## Metabolites named in calf feces by positive-mode reverse-phase LC-MS

Calves with high or low residual feed intake, an index of feed efficiency based on how much more or less they eat than predicted for their growth, were sampled for fresh feces. Extracts were analysed by untargeted liquid chromatography–mass spectrometry in positive ion mode. Only the names of compounds identified across all samples are given, not their amounts.

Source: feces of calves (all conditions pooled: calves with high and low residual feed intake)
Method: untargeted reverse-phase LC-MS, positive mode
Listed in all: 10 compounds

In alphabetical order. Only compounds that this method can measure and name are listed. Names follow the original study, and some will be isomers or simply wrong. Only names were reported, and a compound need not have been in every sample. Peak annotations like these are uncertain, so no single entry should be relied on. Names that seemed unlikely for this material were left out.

5-Hydroxyindoleacetic acid
9,10-DiHOME
9-OxoODE
Biotin
CAR 3:0
Cytidine
Glycocholic acid
Ile-Leu
Putrescine
Uridine

The list mixes host and microbial products. The conjugated bile acid glycocholic acid and the short-chain acylcarnitine CAR 3:0 sit alongside the polyamine putrescine and the oxidized linoleic acid derivatives 9,10-DiHOME and 9-OxoODE.